**Shoot polar metabolites of Lotus japonicus grown with 50 mM NaCl from germination versus no salt**

From germination onwards, soil-grown Lotus japonicus Gifu plants were watered with nutrient solution containing 50 mM NaCl. They were harvested at 28 days together with plants given no salt. The polar fraction of whole-shoot extracts was profiled by GC-TOF-MS.

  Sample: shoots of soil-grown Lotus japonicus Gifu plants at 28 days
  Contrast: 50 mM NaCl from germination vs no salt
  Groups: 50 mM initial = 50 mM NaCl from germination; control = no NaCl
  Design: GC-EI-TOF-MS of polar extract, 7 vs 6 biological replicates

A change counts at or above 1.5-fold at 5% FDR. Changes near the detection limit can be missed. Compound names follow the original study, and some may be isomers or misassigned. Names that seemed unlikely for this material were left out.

Of 56 compounds compared, 8 were higher and 16 lower in “50 mM initial” than in “control”.

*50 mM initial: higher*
name,factor,same_direction_in
Proline,18x,7/7
Maltose,6.7x,7/7
Pipecolic acid,3.1x,7/7
Serine,2.4x,7/7
Fructose,2x,7/7
Glycine,1.7x,7/7
Glucose,1.6x,7/7
Threonine,1.6x,7/7

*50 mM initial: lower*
name,factor,same_direction_in
Malonic acid,59x,7/7
Malic acid,9.7x,7/7
Aspartic acid,6.6x,7/7
Glutamine,6.5x,5/5
Asparagine,6.1x,4/4
4-Hydroxycinnamic acid,4.8x,3/3
Phosphate,3.8x,7/7
Citric acid,3x,7/7
Glutamic acid,2.9x,7/7
Fumaric acid,2.9x,7/7
Succinic acid,2.7x,7/7
Glucose 6-phosphate,1.8x,7/7
Threonic acid,1.7x,7/7
Erythronic acid,1.6x,7/7
Alanine,1.5x,7/7
Tyrosine,1.5x,6/7

Malonic acid falls nearly 60-fold, and malic, citric, fumaric and succinic acids are also lower. Proline increases 18-fold. Maltose, fructose and glucose are higher, while aspartic acid, glutamine and asparagine drop several-fold.